Title: Lipids in mesenteric adipose tissue of Bamaxiang pigs

Mesenteric fat lies along the mesentery beside the intestines and drains into the portal circulation. Here it was collected from adult female Bamaxiang pigs and analysed by untargeted reversed-phase LC-MS/MS in negative ion mode. The method mostly reports free fatty acids and polar lipids.

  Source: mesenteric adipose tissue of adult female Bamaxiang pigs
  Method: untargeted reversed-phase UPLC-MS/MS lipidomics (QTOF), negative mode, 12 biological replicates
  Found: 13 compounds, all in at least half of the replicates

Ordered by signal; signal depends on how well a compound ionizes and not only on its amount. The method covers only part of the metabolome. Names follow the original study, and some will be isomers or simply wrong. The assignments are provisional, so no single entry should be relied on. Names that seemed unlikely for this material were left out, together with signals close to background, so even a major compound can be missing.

1. Oleic acid
2. Linoleic acid
3. PS 18:0_20:4
4. PE P-18:0_22:6
5. Taurine
6. LPE 18:0
7. PE P-18:0/22:4
8. Stearic acid
9. 9,10-DiHOME
10. LPI 18:0	seen in 11 of 12
11. Palmitic acid
12. PE 16:0_18:2
13. Palmitoleic acid	seen in 9 of 12

Oleic and linoleic acids, together with a stearoyl-arachidonoyl phosphatidylserine, account for most of the named signal. Plasmalogen and lyso forms of phosphatidylethanolamine follow.